Serum bile acids in antibiotic-pretreated pregnant mice given fecal microbiota from normal-yield dairy cows

Pregnant mice were given an antibiotic cocktail by gavage to deplete their gut bacteria, then repeatedly gavaged with fecal suspensions from mid-lactation dairy cows of normal milk yield, and their serum was collected. Bile acids were quantified with a targeted LC-MS/MS panel. Primary bile acids are made in the liver and conjugated, in mice mostly to taurine. Gut bacteria deconjugate them and convert them to secondary bile acids such as deoxycholic and lithocholic acid, which the study links to milk production.

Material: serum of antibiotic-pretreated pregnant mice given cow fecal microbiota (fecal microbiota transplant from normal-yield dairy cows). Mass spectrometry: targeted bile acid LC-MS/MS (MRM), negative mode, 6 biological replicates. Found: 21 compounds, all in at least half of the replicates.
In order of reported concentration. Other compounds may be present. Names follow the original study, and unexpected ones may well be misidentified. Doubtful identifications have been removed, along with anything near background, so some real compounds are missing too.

Cholic acid
Taurocholic acid
Tauro-beta-muricholic acid
beta-Muricholic acid
omega-Muricholic acid
Deoxycholic acid
Taurodeoxycholic acid
Tauro-alpha-muricholic acid
Tauro-omega-muricholic acid
Taurochenodeoxycholic acid
Ursodeoxycholic acid
alpha-Muricholic acid
Chenodeoxycholic acid
Tauroursodeoxycholic acid
Hyodeoxycholic acid
Taurohyodeoxycholic acid
Lithocholic acid
Murideoxycholic acid
Hyocholic acid
7-Ketolithocholic acid
Taurolithocholic acid

Cholic acid and its taurine conjugate lead the list, followed by tauro-beta-muricholic and beta-muricholic acid. Alpha- and beta-muricholic acids are rodent-specific primary bile acids formed from chenodeoxycholic acid, so their prominence reflects mouse liver metabolism rather than the cow donors; omega-muricholic acid is a secondary bile acid made from them by gut bacteria. Every conjugated bile acid in the list is a taurine conjugate.